Metabolites in abdominal skeletal muscle of human organ donors by GC-MS

Abdominal skeletal muscle from deceased multi-organ donors with normoglycaemia, pre-diabetes or type 2 diabetes was extracted with methanol and water and analysed by gas chromatography-time-of-flight mass spectrometry after derivatization. Skeletal muscle is the main site of insulin-stimulated glucose disposal and exports alanine and lactate to the liver. Samples were taken after a period of intensive care, so post-mortem and peri-mortem changes in energy metabolism are possible.

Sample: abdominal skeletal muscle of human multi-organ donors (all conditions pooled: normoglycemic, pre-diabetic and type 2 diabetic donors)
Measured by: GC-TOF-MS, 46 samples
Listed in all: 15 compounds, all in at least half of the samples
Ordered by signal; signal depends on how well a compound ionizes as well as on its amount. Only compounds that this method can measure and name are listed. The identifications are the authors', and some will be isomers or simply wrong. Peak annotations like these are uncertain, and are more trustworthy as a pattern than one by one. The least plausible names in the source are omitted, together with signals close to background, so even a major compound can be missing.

| rank | metabolite | seen in |
| --- | --- | --- |
| 1 | Alanine | 46/46 |
| 2 | Lactic acid | 46/46 |
| 3 | Glycine | 46/46 |
| 4 | Creatinine | 46/46 |
| 5 | myo-Inositol | 46/46 |
| 6 | Glutamic acid | 46/46 |
| 7 | Succinic acid | 46/46 |
| 8 | Taurine | 45/46 |
| 9 | Glucose 6-phosphate | 46/46 |
| 10 | Histidine | 46/46 |
| 11 | Fructose 6-phosphate | 44/46 |
| 12 | Mannitol | 45/46 |
| 13 | Ribose 5-phosphate | 46/46 |
| 14 | Squalene | 46/46 |
| 15 | 3-Phosphoglyceric acid | 46/46 |

Alanine and lactic acid head the list, followed by glycine and creatinine, the breakdown product of muscle creatine. Glycolytic and pentose-phosphate intermediates such as glucose 6-phosphate, fructose 6-phosphate, ribose 5-phosphate and 3-phosphoglyceric acid are detected lower down. Mannitol may come from treatment given to donors rather than from muscle metabolism. The 46 samples come from 43 donors, so some are repeat measurements of the same individuals.